**Metabolites detected in chicken breast muscle (Lueyang Silky Fowl and White Leghorn) by positive-mode reverse-phase LC-MS**

Pectoralis major muscle was taken from three-month-old female chickens of two breeds: the indigenous Chinese Lueyang Silky Fowl and the commercial White Leghorn. The birds were fasted for 12 hours before euthanasia, and the tissue was snap-frozen. Polar and semi-polar metabolites were extracted in cold methanol–acetonitrile and surveyed by untargeted reverse-phase LC-MS in positive ion mode. The breeds are considered together here, and the list only names what was identified, without amounts.

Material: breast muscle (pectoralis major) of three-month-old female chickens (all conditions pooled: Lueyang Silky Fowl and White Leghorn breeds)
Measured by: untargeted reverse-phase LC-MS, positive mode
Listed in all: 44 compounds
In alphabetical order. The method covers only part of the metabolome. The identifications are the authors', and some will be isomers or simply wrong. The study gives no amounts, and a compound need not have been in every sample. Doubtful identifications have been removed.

2-Methylbutyrylcarnitine
3-Methylhistidine
5'-Methylthioadenosine
ADP-ribose
Ala-Leu
Ala-Phe
Ala-Tyr
Ala-Val
Arginine
Betaine
CAR 10:0
CAR 12:0
CAR 16:0
CAR 3:0
CAR 4:0
Choline
Cytidine
gamma-Glu-Leu
Glu-Phe (tentative)
Glutathione
Gly-Pro
GMP
Guanosine
Histidine
IMP
Inosine
LPC 16:0
LPC 18:1
LPC 18:2
LPC 20:4
N-Acetylhistidine
N6,N6,N6-Trimethyllysine
N6-Acetyllysine
NAD+
Nicotinamide
Pantothenic acid
Phe-Pro
Phenylalanine
Proline
Pyridoxal 5'-phosphate
S-Adenosylmethionine
Tyrosine
Val-Phe
Valine

Several identifications fit skeletal muscle energy metabolism. These include short- and long-chain acylcarnitines, which carry fatty acids into mitochondria, and IMP and inosine, which arise as ATP is broken down in muscle. 3-Methylhistidine, a residue of actin and myosin released when these proteins are degraded, was also detected, along with a set of small dipeptides and lysophosphatidylcholines.